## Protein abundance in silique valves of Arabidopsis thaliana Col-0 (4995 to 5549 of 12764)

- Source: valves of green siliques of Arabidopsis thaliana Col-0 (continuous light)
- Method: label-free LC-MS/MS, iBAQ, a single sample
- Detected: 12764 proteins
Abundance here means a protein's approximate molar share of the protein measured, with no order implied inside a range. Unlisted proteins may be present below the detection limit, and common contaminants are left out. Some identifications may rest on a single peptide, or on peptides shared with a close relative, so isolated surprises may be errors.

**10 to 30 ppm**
gene_name	name
ABCC5	ABC transporter C family member 5
ABCG22	ABC transporter G family member 22
AGD6	Probable ADP-ribosylation factor GTPase-activating protein AGD6
AGL8	Agamous-like MADS-box protein AGL8
AKR4C11	Aldo-keto reductase family 4 member C11
ALS	Acetolactate synthase, chloroplastic
At1g14890	Plant invertase/pectin methylesterase inhibitor superfamily protein
At1g15860	Defective in cullin neddylation protein
At1g19430	Probable methyltransferase PMT28
At1g19690	At1g19690
At1g22800	Putative methyltransferase At1g22800, mitochondrial
At1g24350	AT1G24350 protein
At1g27300	F17L21.9
At1g30540	N-acetyl-D-glucosamine kinase
At1g43910	AAA-ATPase At1g43910
At1g48750	(thale cress) hypothetical protein
At1g56140	Probable LRR receptor-like serine/threonine-protein kinase At1g56140
At1g65900	Plant/protein
At1g67410	Exostosin family protein
At1g72880	AT1G72880 protein
AT1G79070	
At1g80940	F23A5.30 protein
At2g04570	GDSL esterase/lipase At2g04570
At2g13100	Putative glycerol-3-phosphate transporter 5
At2g16460	Uncharacterized protein
At2g20940	DUF1279 domain-containing protein
At2g21190	ER lumen protein retaining receptor family protein
At2g23370	Cyclin delta-3
At2g26210	Uncharacterized protein At2g26210
At2g46080	(thale cress) hypothetical protein
At3g01630	Uncharacterized protein At3g01630
At3g03570	(thale cress) hypothetical protein
At3g03590	DM2 domain-containing protein
At3g03920	Putative H/ACA ribonucleoprotein complex subunit 1-like protein 1
At3g08620	KH domain-containing protein At3g08620
At3g09050	8-amino-7-oxononanoate synthase
At3g09350	Fes1A
At3g10840	Alpha/beta-Hydrolases superfamily protein
At3g16565	Threonyl and alanyl tRNA synthetase second additional domain-containing protein
At3g19000	2-oxoglutarate (2OG) and Fe(II)-dependent oxygenase superfamily protein
At3g19120	AT3g19120/MVI11_3
At3g19870	AP-5 complex subunit beta-like protein
At3g23310	non-specific serine/threonine protein kinase
At3g45050	At3g45050
At3g48020	(thale cress) hypothetical protein
At3g51730	Pulmonary surfactant-associated protein B
At3g54570	(thale cress) hypothetical protein
At4g01700	Glycoside hydrolase family 19 catalytic domain-containing protein
At4g03130	BRCT domain-containing DNA repair protein
At4g09760	Probable choline kinase 3
At4g10140	(thale cress) hypothetical protein
At4g11790	Uncharacterized protein AT4g11790
AT4G15450	
At4g16770	AT4G16770 protein
At4g18230	UDP-N-acetylglucosamine transferase subunit ALG14
At4g18465	Probable pre-mRNA-splicing factor ATP-dependent RNA helicase DEAH9
At4g24430	Rhamnogalacturonate lyase family protein
At4g24730	Manganese-dependent ADP-ribose/CDP-alcohol diphosphatase
At4g26130	AT4g26130/F20B18_240
At4g26160	Thioredoxin-like 2-1, chloroplastic
At4g26310	Elongation factor P (EF-P) family protein
At4g26910	Dihydrolipoyllysine-residue succinyltransferase component of 2-oxoglutarate dehydrogenase complex 2, mitochondrial
At4g27435	At4g27438
At4g30060	(thale cress) hypothetical protein
AT4G30996	
At4g31170	non-specific serine/threonine protein kinase
At4g32960	BRISC and BRCA1-A complex member 1
At5g06120	ARM repeat superfamily protein
At5g06830	CDK5RAP3 protein homolog
At5g10950	Tudor/PWWP/MBT superfamily protein
At5g12190	Splicing factor 3B subunit 6-like protein
At5g16150	Plastidic glucose transporter 4
AT5G16520	
At5g16730	WEB family protein At5g16730, chloroplastic
At5g17165	Late embryogenesis abundant protein At5g17165
At5g18460	Neprosin PEP catalytic domain-containing protein
At5g19850	AB hydrolase-1 domain-containing protein
At5g22120	Uncharacterized protein At5g22120
At5g25070	Neurofilament light protein
At5g25240	Stress induced protein
At5g43910	PfkB-like carbohydrate kinase family protein
At5g44390	Berberine bridge enzyme-like 25
At5g46230	Uncharacterized protein At5g46230
At5g61910	DCD (Development and Cell Death) domain protein
At5g62840	Phosphoglycerate mutase family protein
At5g64160	(thale cress) hypothetical protein
AT5G64670	
At5g67610	Transmembrane protein (DUF2215)
ATG4B	Cysteine protease ATG4b
ATP23	Mitochondrial inner membrane protease ATP23
BAC2	Mitochondrial arginine transporter BAC2
BAG1	BAG family molecular chaperone regulator 8, chloroplastic
BETAC-AD	Beta-adaptin-like protein C
CAMRLK	Calmodulin-binding receptor kinase CaMRLK
CAR11	Protein C2-DOMAIN ABA-RELATED 11
CBF5	H/ACA ribonucleoprotein complex subunit 4
CCR4-2	Carbon catabolite repressor protein 4 homolog 2
CDC48E	Cell division control protein 48 homolog E
CDKF-1	Cyclin-dependent kinase F-1
CHI	Endochitinase CHI
CML42	Calcium-binding protein CML42
CNX3	Cyclic pyranopterin monophosphate synthase, mitochondrial
COG1	Conserved oligomeric Golgi complex subunit 1
CRK4	CDPK-related kinase 4
CRRSP38	Cysteine-rich repeat secretory protein 38
CYP96A15	Alkane hydroxylase MAH1
DDL	FHA domain-containing protein DDL
DGD2	Digalactosyldiacylglycerol synthase 2, chloroplastic
DHDPS2	4-hydroxy-tetrahydrodipicolinate synthase 2, chloroplastic
DHFS	Dihydrofolate synthetase
DIN4	2-oxoisovalerate dehydrogenase subunit beta 2, mitochondrial
DTX35	Protein DETOXIFICATION 35
DTX44	Protein DETOXIFICATION 44, chloroplastic
EAP3	Protein ENDOPLASMIC RETICULUM-ARRESTED PEN3
EIF4G	Eukaryotic translation initiation factor 4G
ERF1-3	Eukaryotic peptide chain release factor subunit 1-3
EXO1	Exonuclease 1
FTSH12	ATP-dependent zinc metalloprotease FTSH 12, chloroplastic
FTSHI2	Probable inactive ATP-dependent zinc metalloprotease FTSHI 2, chloroplastic
GG1	Guanine nucleotide-binding protein subunit gamma 1
GLY1	Glycerol-3-phosphate dehydrogenase [NAD(+)] 2, chloroplastic
GRIK1	Serine/threonine-protein kinase GRIK1
GSTT3	Glutathione S-transferase T3
HDA2	Histone deacetylase 2
HIPL2	HIPL2 protein
HISN5A	Imidazoleglycerol-phosphate dehydratase 1, chloroplastic
IBR5	Protein-tyrosine-phosphatase IBR5
IP5P15	Type II inositol polyphosphate 5-phosphatase 15
IPK	Isopentenyl phosphate kinase
IPK2a	Inositol polyphosphate multikinase alpha
IRX10	Probable beta-1,4-xylosyltransferase IRX10
KEU	SNARE-interacting protein KEULE
LFR	Armadillo repeat-containing protein LFR
LRR-RLK	Probable leucine-rich repeat receptor-like serine/threonine-protein kinase At3g14840
LWD1	WD repeat-containing protein LWD1
LYM3	LysM domain-containing GPI-anchored protein 3
MOS14	Transportin MOS14
NBR1	Protein NBR1 homolog
NET1C	Protein NETWORKED 1C
NF-YC11	
NRAMP4	Metal transporter Nramp4
NTL9	Protein NTM1-like 9
NUDT26	Nudix hydrolase 26, chloroplastic
OFUT1	O-fucosyltransferase 1
OFUT15	O-fucosyltransferase 15
PA200	Proteasome activator subunit 4
PDPK1	3-phosphoinositide-dependent protein kinase 1
PEP	RNA-binding KH domain-containing protein PEPPER
PER39	Peroxidase 39
PGL2	Probable 6-phosphogluconolactonase 2
PNC1	Peroxisomal adenine nucleotide carrier 1
PNSB4	Photosynthetic NDH subunit of subcomplex B 4, chloroplastic
PPA4	Soluble inorganic pyrophosphatase 4
PRA1B3	PRA1 family protein B3
PUB42	Putative U-box domain-containing protein 42
QRT3	Polygalacturonase QRT3
QUA2	Probable pectin methyltransferase QUA2
RBL15	Rhomboid-like protein 15
RBM25	RNA-binding motif protein 25
RIBA1	Bifunctional riboflavin biosynthesis protein RIBA 1, chloroplastic
RICE2	Protein RISC-INTERACTING CLEARING 3'-5' EXORIBONUCLEASE 2
RPL2-N	Large ribosomal subunit protein uL2mz, N-terminal part
RPS9M	Small ribosomal subunit protein uS9m
RPT6B	26S proteasome regulatory subunit 8 homolog B
SAC9	Probable phosphoinositide phosphatase SAC9
SBT2.6	Subtilisin-like protease SBT2.6
SCD2	Coiled-coil domain-containing protein SCD2
SCPL31	Serine carboxypeptidase-like 31
SCRL10	Defensin-like protein 242
SIA2	Sialyltransferase-like protein 2
SNL6	Paired amphipathic helix protein Sin3-like 6
SUN2	SUN domain-containing protein 2
SYP122	Syntaxin-122
SYTF	
THG1	tRNA(His) guanylyltransferase 1
TOC132	Translocase of chloroplast 132, chloroplastic
TRI	Tropinone reductase homolog At2g29330
UGT76E1	UDP-glycosyltransferase 76E1
UMK2	Probable UMP-CMP kinase 2
UPL3	E3 ubiquitin-protein ligase UPL3
VPS52	Vacuolar protein sorting-associated protein 52 A
VTE5	Phytol kinase 1, chloroplastic
WAVH1	E3 ubiquitin-protein ligase WAVH1
WDL5	Protein WVD2-like 5
ZEU1	Thymidylate kinase
ZFWD2	Zinc finger CCCH domain-containing protein 63

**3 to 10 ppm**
gene	protein_name
4CL4	4-coumarate--CoA ligase 4
AAK6	Adenylate kinase isoenzyme 6 homolog
ACA7	Putative calcium-transporting ATPase 7, plasma membrane-type
ACD11	Accelerated cell death 11
ADF4	Actin-depolymerizing factor 4
ADT2	Arogenate dehydratase/prephenate dehydratase 2, chloroplastic
AERO2	Endoplasmic reticulum oxidoreductin-2
AFB3	Protein AUXIN SIGNALING F-BOX 3
AGD7	ADP-ribosylation factor GTPase-activating protein AGD7
ALA1	Phospholipid-transporting ATPase 1
ALA11	Probable phospholipid-transporting ATPase 11
ALAAT2	Alanine aminotransferase 2, mitochondrial
ALB4	ALBINO3-like protein 1, chloroplastic
ALIS1	ALA-interacting subunit 1
ALMT5	Aluminum-activated malate transporter 5
AMSH3	AMSH-like ubiquitin thioesterase 3
ANN3	Annexin D3
APR2	5'-adenylylsulfate reductase 2, chloroplastic
APS3	ATP-sulfurylase 3, chloroplastic
ARASP	Membrane metalloprotease ARASP, chloroplastic
ARO2	
ASB1	Anthranilate synthase beta subunit 1, chloroplastic
At1g02180	Ferredoxin-like protein
At1g06840	Probable LRR receptor-like serine/threonine-protein kinase At1g06840
At1g06900	Nardilysin-like
At1g06960	U2 small nuclear ribonucleoprotein B'' 2
At1g09910	rhamnogalacturonan endolyase
At1g12380	DUF7963 domain-containing protein
At1g13130	At1g13130
At1g15790	F7H2.13 protein
At1g16730	Uncharacterized protein At1g16730
At1g18660	(thale cress) hypothetical protein
At1g19940	Endoglucanase 2
At1g23100	Protein groES
At1g24240	At1g24240/F3I6_17
AT1G24560	
At1g31130	Polyadenylate-binding protein 1-B-binding protein
At1g32160	At1g32160/F3C3_6
At1g33040	Nascent polypeptide-associated complex subunit alpha-like protein 5
At1g33680	KH domain-containing protein
At1g35190	Fe2OG dioxygenase domain-containing protein
At1g48660	Auxin-responsive GH3 family protein
At1g51410	NAD-dependent epimerase/dehydratase domain-containing protein
At1g52540	non-specific serine/threonine protein kinase
At1g54730	Sugar transporter ERD6-like 5
At1g59600	ZCW7
At1g60770	Large ribosomal subunit protein mL101 (rPPR4)
At1g62630	Probable disease resistance protein At1g62630
At1g62780	Dimethylallyl, adenosine tRNA methylthiotransferase
At1g64880	S5 DRBM domain-containing protein
At1g68070	RING-type E3 ubiquitin transferase
At1g68410	Probable protein phosphatase 2C 15
At1g69680	(thale cress) hypothetical protein
AT1G70480	
At1g71750	Hypoxanthine phosphoribosyltransferase
At1g72170	MICOS complex subunit Mic10
At1g73170	P-loop containing nucleoside triphosphate hydrolases superfamily protein
At1g73850	DNA ligase (DUF1666)
At1g75210	Cytosolic IMP-GMP specific 5-nucleotidase, putative
At1g76460	AT1G76460 protein
At1g77260	Probable methyltransferase PMT10
At1g77930	J domain-containing protein
At1g78040	Pollen Ole e 1 allergen and extensin family protein
At1g79970	AT1G79970 protein
At1g80890	(thale cress) hypothetical protein
At2g02570	Nucleic acid binding/RNA binding protein
At2g18245	Alpha/beta-Hydrolases superfamily protein
At2g18330	AAA-type ATPase family protein
At2g20330	At2g20330/F11A3.12
At2g20390	Cytochrome oxidase complex assembly protein
At2g21260	NAD(P)-linked oxidoreductase superfamily protein
At2g22805	Putative defensin-like protein 189
At2g24330	Uncharacterized protein At2g24330
At2g25730	Zinc finger FYVE domain protein
At2g25910	3'-5' exonuclease domain-containing protein / K homology domain-containing protein / KH domain-containing protein
At2g26340	Expressed protein
At2g27000	CYP705A8
At2g27260	(thale cress) hypothetical protein
At2g29900	Presenilin-like protein At2g29900
At2g32600	At2g32600/T26B15.16
At2g33630	3-beta hydroxysteroid dehydrogenase/isomerase domain-containing protein
At2g35900	Mal d 1-associated protein
At2g36290	Alpha/beta-Hydrolases superfamily protein
At2g37020	Translin family protein
At2g37400	Uncharacterized protein
At2g38580	Mitochondrial ATP synthase D chain-related protein
At2g38790	Uncharacterized protein At2g38790
At2g38870	Protease inhibitor
At2g39630	Nucleotide-diphospho-sugar transferases superfamily protein
At2g39750	Probable methyltransferase PMT11
At2g41600	Mitochondrial glycoprotein family protein
At2g44230	At2g44230/F4I1.4
At2g45630	Putative glycerate dehydrogenase
At2g46000	At2g46000
At2g46780	RRM domain-containing protein
At3g01590	glucose-6-phosphate 1-epimerase
At3g05070	At3g05070
At3g05100	Methyltransferase type 12 domain-containing protein
At3g05500	REF/SRPP-like protein At3g05500
At3g07660	Flocculation protein (DUF1296)
At3g09100	mRNA guanylyltransferase
At3g13224	Uncharacterized protein At3g13224
At3g15180	ARM repeat superfamily protein
At3g16760	At3g16760
At3g19320	Leucine-rich repeat (LRR) family protein
At3g20800	Cell differentiation protein RCD1 homolog
At3g20920	Translocation protein SEC62
At3g21140	Pyridoxamine 5'-phosphate oxidase family protein
At3g22210	At3g22210
At3g23450	Uncharacterized protein At3g23450
At3g42950	Polygalacturonase
At3g44190	FAD/NAD(P)-binding oxidoreductase family protein
At3g50560	AT3g50560/T20E23_160
At3g51580	(thale cress) hypothetical protein
At3g54290	At3g54290
AT3G55190	
At3g59650	Large ribosomal subunit protein mL43
AT3G59820	
At3g60510	3-hydroxyisobutyryl-CoA hydrolase-like protein 1, mitochondrial
At4g02480	Uncharacterized protein At4g02480
At4g08320	TPR8
At4g13400	Uncharacterized protein AT4g13400
At4g13730	Ypt/Rab-GAP domain of gyp1p superfamily protein
At4g15420	Ubiquitin fusion degradation UFD1 family protein
At4g17370	Oxidoreductase family protein
At4g17650	(thale cress) hypothetical protein
At4g18905	Transducin/WD40 repeat-like superfamily protein
At4g24160	1-acylglycerol-3-phosphate O-acyltransferase
At4g24880	Snurportin-1
At4g27120	DDRGK domain-containing protein 1
At4g27250	NAD(P)-binding Rossmann-fold superfamily protein
At4g29360	Glucan endo-1,3-beta-glucosidase 12
At4g33740	Myb-like protein X
At4g34412	At4g34412
At4g34730	Probable ribosome-binding factor A, chloroplastic
At4g38040	AT4G38040 protein
At5g01800	Pulmonary surfactant-associated protein B
At5g03610	GDSL esterase/lipase At5g03610
At5g06660	Calcium load-activated calcium channel
At5g08180	H/ACA ribonucleoprotein complex subunit 2-like protein
AT5G08450	
At5g09390	OCRE domain-containing protein
At5g11700	Uncharacterized protein At5g11700
At5g15880	At5g15880
At5g18500	Probable receptor-like protein kinase At5g18500
At5g19130	GPI transamidase component family protein / Gaa1-like family protein
At5g19230	Uncharacterized GPI-anchored protein At5g19230
At5g19540	Thermosome subunit gamma
At5g19590	(thale cress) hypothetical protein
At5g19680	Protein phosphatase 1 regulatory inhibitor subunit PPP1R7 homolog
At5g26330	At5g26330
At5g27290	Stress regulated protein
At5g40080	Uncharacterized protein
AT5G41120	
At5g43745	Putative ion channel POLLUX-like 2
At5g46620	(thale cress) hypothetical protein
At5g49110	Fanconi anemia group I-like protein
At5g49930	Uncharacterized protein At5g49930
At5g50380	Exocyst subunit Exo70 family protein
AT5G51410	
At5g53330	(thale cress) hypothetical protein
At5g53650	Transmembrane protein
At5g53860	Uncharacterized protein At5g53860
At5g58110	AT5g58110/k21l19_90
At5g58190	YTH domain-containing family protein
At5g58300	Probable inactive receptor kinase At5g58300
At5g61220	(thale cress) hypothetical protein
At5g63440	UPF0235 protein At5g63440
AT5G64910	
At5g65685	starch synthase
At5g66470	GTPase ERA-like, chloroplastic
At5g66780	(thale cress) hypothetical protein
ATE1	
ATTI2	Defensin-like protein 193
AXL1	NEDD8-activating enzyme E1 regulatory subunit AXL
B'KAPPA	Serine/threonine protein phosphatase 2A 57 kDa regulatory subunit B' kappa isoform
BAS	Beta-amyrin synthase
BASS4	Probable sodium/metabolite cotransporter BASS4, chloroplastic
BCA3	Beta carbonic anhydrase 3
BGLU30	Beta-glucosidase 30
BHLH71	Transcription factor bHLH71
BRR2C	DExH-box ATP-dependent RNA helicase DExH14
BXL3	Beta-D-xylosidase 3
C50	Chaperone protein dnaJ 50
CAMTA5	Calmodulin-binding transcription activator 5
CAMTA6	Calmodulin-binding transcription activator 6
CAN1	Staphylococcal-like nuclease CAN1
CAN2	Staphylococcal-like nuclease CAN2
CBSDUFCH2	DUF21 domain-containing protein At1g55930, chloroplastic
CCB2	Protein COFACTOR ASSEMBLY OF COMPLEX C SUBUNIT B CCB2, chloroplastic
CCZ1B	Vacuolar fusion protein CCZ1 homolog B
CDC48D	Cell division control protein 48 homolog D
CDS1	Phosphatidate cytidylyltransferase 1
CDS2	Phosphatidate cytidylyltransferase 2
CENH3	Histone H3-like centromeric protein CENH3
CHS	Chalcone synthase
CID4	Polyadenylate-binding protein-interacting protein 4
CIPK26	CBL-interacting serine/threonine-protein kinase 26
CKL11	Casein kinase 1-like protein 11
CLC-B	Chloride channel protein CLC-b
COB	Protein COBRA
COBL4	COBRA-like protein 4
COG4	Conserved oligomeric Golgi complex subunit 4
COG6	Conserved oligomeric Golgi complex subunit 6
COG8	Conserved oligomeric Golgi complex subunit 8
COQ5	2-methoxy-6-polyprenyl-1,4-benzoquinol methylase, mitochondrial
CP1	Calcium-binding protein CP1
CPK1	Calcium-dependent protein kinase 1
CPK12	Calcium-dependent protein kinase 12
CPK28	Calcium-dependent protein kinase 28
CPP1	Protein CHAPERONE-LIKE PROTEIN OF POR1, chloroplastic
CRR6	Protein CHLORORESPIRATORY REDUCTION 6, chloroplastic
CRY1	Cryptochrome-1
CSP1	Cold shock protein 1
CSU1	E3 ubiquitin-protein ligase CSU1
CYP706A6	
CYP71B5	Cytochrome P450 71B5
CYP83B1	Cytochrome P450 83B1
DAD1	Dolichyl-diphosphooligosaccharide--protein glycosyltransferase subunit DAD1
DCP2	mRNA-decapping enzyme subunit 2
DGS1	Protein DGS1, mitochondrial
ECT1	YTH domain-containing protein ECT1
ELD1	Glycosyltransferase-like KOBITO 1
EPSIN3	Clathrin interactor EPSIN 3
EXPA8	Expansin-A8
EYA	Protein phosphatase EYA
FKBP17-1	Peptidyl-prolyl cis-trans isomerase FKBP17-1, chloroplastic
FLA10	Fasciclin-like arabinogalactan protein 10
FLA4	Fasciclin-like arabinogalactan protein 4
FPGS3	Folylpolyglutamate synthase
FTSHI1	Probable inactive ATP-dependent zinc metalloprotease FTSHI 1, chloroplastic
GAUT8	Galacturonosyltransferase 8
GCS1	Mannosyl-oligosaccharide glucosidase GCS1
GEK1	D-aminoacyl-tRNA deacylase
GH3.10	Indole-3-acetic acid-amido synthetase GH3.10
GNAT7	GCN5-related N-acetyltransferase 7, chloroplastic
GOLS2	Galactinol synthase 2
GPL1	GLABROUS1 enhancer-binding protein-like 1
GTE4	Transcription factor GTE4
GTG1	GPCR-type G protein 1
GTL1	Trihelix transcription factor GTL1
GUX3	Putative UDP-glucuronate:xylan alpha-glucuronosyltransferase 3
GXM1	Glucuronoxylan 4-O-methyltransferase 1
HDA15	Histone deacetylase 15
HDA6	Histone deacetylase 6
HIPP06	Heavy metal-associated isoprenylated plant protein 6
HSCB	Iron-sulfur cluster co-chaperone protein HscB homolog
ICME	Isoprenylcysteine alpha-carbonyl methylesterase ICME
ICP55	Intermediate cleaving peptidase 55, mitochondrial
ILL3	IAA-amino acid hydrolase ILR1-like 3
IMPA3	Importin subunit alpha-3
IWS1	Protein IWS1 homolog 1
JMJ21	Lysine-specific demethylase JMJ21
KAS	3-oxoacyl-[acyl-carrier-protein] synthase, mitochondrial
KEG	E3 ubiquitin-protein ligase KEG
KIN7O	Kinesin-like protein KIN-7O
LARP6B	La-related protein 6B
LECRK41	L-type lectin-domain containing receptor kinase IV.1
LIS	U4/U6 small nuclear ribonucleoprotein PRP4-like protein
LOG1	Cytokinin riboside 5'-monophosphate phosphoribohydrolase LOG1
LON2	Lon protease homolog 2, peroxisomal
LPEAT1	Lysophospholipid acyltransferase LPEAT1
LTP7	Non-specific lipid-transfer protein 7
MAG5	Protein transport protein SEC16A homolog
MCM4	DNA replication licensing factor MCM4
MES14	Putative methylesterase 14, chloroplastic
MIF1	Mini zinc finger protein 1
MPK8	Mitogen-activated protein kinase 8
MRE11	Double-strand break repair protein MRE11
MTPC4	Metal tolerance protein C4
MUB1	Membrane-anchored ubiquitin-fold protein 1
NAC052	NAC domain containing protein 52
NCBP	Eukaryotic translation initiation factor NCBP
NRPB10	DNA-directed RNA polymerases II, IV and V subunit 10
NRPC1	DNA-directed RNA polymerase III subunit 1
NSP3	Thiohydroximate-O-sulfate sulfur/sulfate-lyase (nitrile-forming) NSP3
NUP54	Nuclear pore complex protein NUP54
NUP96	Nuclear pore complex protein NUP96
OEP61	Outer envelope protein 61
OFUT39	O-fucosyltransferase 39
ORP3B	Oxysterol-binding protein-related protein 3B
OTU5	OVARIAN TUMOR DOMAIN-containing deubiquitinating enzyme 5
PAGR	Protein PECTIC ARABINOGALACTAN SYNTHESIS-RELATED
PAP7	Purple acid phosphatase 7
PBC2	Proteasome subunit beta type-3-B
PBL19	Probable serine/threonine-protein kinase PBL19
PCR10	Protein PLANT CADMIUM RESISTANCE 10
PDCB3	PLASMODESMATA CALLOSE-BINDING PROTEIN 3
PER29	Peroxidase 29
PER44	Peroxidase 44
PER71	Peroxidase 71
PEX5	Peroxisome biogenesis protein 5
PFD4	Prefoldin subunit 4
PFD5	Prefoldin subunit 5
PFK2	ATP-dependent 6-phosphofructokinase 2
PFK6	ATP-dependent 6-phosphofructokinase 6
PHYL1.1	Phytolongin Phyl1.1
PLMT	Phosphatidyl-N-methylethanolamine N-methyltransferase
PME34	Probable pectinesterase/pectinesterase inhibitor 34
PME46	Probable pectinesterase/pectinesterase inhibitor 46
PP2A2	Serine/threonine-protein phosphatase PP2A-2 catalytic subunit
PP2A3	Serine/threonine-protein phosphatase PP2A-3 catalytic subunit
PP2A5	Serine/threonine-protein phosphatase PP2A-5 catalytic subunit
PRA1E	PRA1 family protein E
PRA1F2	PRA1 family protein F2
PRMT10	Protein arginine N-methyltransferase PRMT10
PUX11	Plant UBX domain-containing protein 11
QQT2	GPN-loop GTPase QQT2
RABC2A	Ras-related protein RABC2a
RABE1A	Ras-related protein RABE1a
RAD23A	Probable ubiquitin receptor RAD23a
RALFL22	Protein RALF-like 22
RAP74	Transcription initiation factor IIF subunit alpha
REIL1	Cytoplasmic 60S subunit biogenesis factor REI1 homolog 1
RFC2	Replication factor C subunit 2
RH12	DEAD-box ATP-dependent RNA helicase 12
RH35	DEAD-box ATP-dependent RNA helicase 35
RPK2	LRR receptor-like serine/threonine-protein kinase RPK2
RPL18AD	Large ribosomal subunit protein eL20w
RPP0C	Large ribosomal subunit protein uL10x
RPP13L4	Disease resistance RPP13-like protein 4
RPS17D	Small ribosomal subunit protein eS17w
RPS6A	Small ribosomal subunit protein eS6z
RS2Z32	Serine/arginine-rich splicing factor RS2Z32
RS2Z33	Serine/arginine-rich splicing factor RS2Z33
RTNLB6	Reticulon-like protein B6
S-ACP-DES5	Stearoyl-[acyl-carrier-protein] 9-desaturase 5, chloroplastic
SAG21	Protein SENESCENCE-ASSOCIATED GENE 21, mitochondrial
SAR1B	Small COPII coat GTPase SAR1B
SCAMP4	Secretory carrier-associated membrane protein 4
SCL5	Scarecrow-like protein 5
SD18	Receptor-like serine/threonine-protein kinase SD1-8
SFP1	Sugar transporter ERD6-like 17
SKL1	Probable inactive shikimate kinase like 1, chloroplastic
SLP2	Shewanella-like protein phosphatase 2
SNX2B	Sorting nexin 2B
SR	Serine racemase
SRP14	Signal recognition particle 14 kDa protein
STL2	Probable glycosyltransferase STELLO2
STP7	Sugar transport protein 7
STR8	Rhodanese-like domain-containing protein 8, chloroplastic
SUC4	Sucrose transport protein SUC4
SUGTL4	Sugar transporter ERD6-like 1
SURF1	Surfeit locus protein 1
SWO1	Protein SWOLLEN 1
SYN4	Sister chromatid cohesion 1 protein 4
TET7	Tetraspanin-7
TFCE	Tubulin-folding cofactor E
THA1	Low-specificity L-threonine aldolase 1
TIF4A-3	Eukaryotic initiation factor 4A-3
TMN2	Transmembrane 9 superfamily member 2
TOPP3	Serine/threonine-protein phosphatase PP1 isozyme 3
TPR1	
TPS1	Alpha,alpha-trehalose-phosphate synthase [UDP-forming] 1
TPS9	Probable alpha,alpha-trehalose-phosphate synthase [UDP-forming] 9
TRN2	Protein TORNADO 2
UBP2	Ubiquitin carboxyl-terminal hydrolase 2
UGE2	UDP-glucose 4-epimerase 2
UGT71D1	UDP-glycosyltransferase 71D1
UGT86A1	UDP-glycosyltransferase 86A1
VIP6	Protein CTR9 homolog
VPS20.1	Vacuolar protein sorting-associated protein 20 homolog 1
VPS54	Vacuolar protein sorting-associated protein 54, chloroplastic
VPS60-1	Vacuolar protein sorting-associated protein 60.1
WAK1	Wall-associated receptor kinase 1
WAP	WPP domain-associated protein
WRKY1	WRKY transcription factor 1
XYN1	Endo-1,4-beta-xylanase 1
ycf2-A	Protein Ycf2